Title: Oat groat primary metabolites at 280 versus 0 kg N/ha, ADAS Rosemaund 2015

Four winter oat cultivars were grown at ADAS Rosemaund, Herefordshire, in the 2014–15 season on soil with low residual nitrogen. Plots received either no fertiliser nitrogen or 280 kg N/ha of ammonium nitrate, split across three spring growth stages. Groats from the four cultivars were pooled for each rate and profiled by GC-MS.

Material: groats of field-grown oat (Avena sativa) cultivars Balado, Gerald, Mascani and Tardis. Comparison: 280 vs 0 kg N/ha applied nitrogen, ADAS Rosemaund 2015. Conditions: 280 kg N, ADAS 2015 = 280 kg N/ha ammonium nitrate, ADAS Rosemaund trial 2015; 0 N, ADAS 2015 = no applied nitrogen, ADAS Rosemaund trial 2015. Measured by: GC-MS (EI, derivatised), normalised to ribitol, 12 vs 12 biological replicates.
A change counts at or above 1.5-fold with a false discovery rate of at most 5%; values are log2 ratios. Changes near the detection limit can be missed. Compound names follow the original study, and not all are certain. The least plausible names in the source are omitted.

Of 42 compounds compared, 8 were higher and none lower in “280 kg N, ADAS 2015” than in “0 N, ADAS 2015”.

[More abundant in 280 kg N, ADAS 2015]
Molecule	Log2 fold change	Replicates agreeing	q
Tryptophan	+2.1	12/12	1e-06
Allantoin	+1.6	12/12	2e-10
Asparagine	+1.5	12/12	2e-07
Aspartic acid	+1.2	12/12	3e-10
Proline	+1.0	12/12	7e-08
Pipecolic acid	+0.7	12/12	8e-06
Lysine	+0.6	12/12	3e-05
Phenylalanine	+0.6	12/12	0.0001

All the changes found are increases, and all involve nitrogen-containing compounds: tryptophan, allantoin, asparagine, aspartate, proline, lysine, phenylalanine and the lysine catabolite pipecolic acid. This pattern fits surplus nitrogen accumulating in free amino acids and ureides in the grain.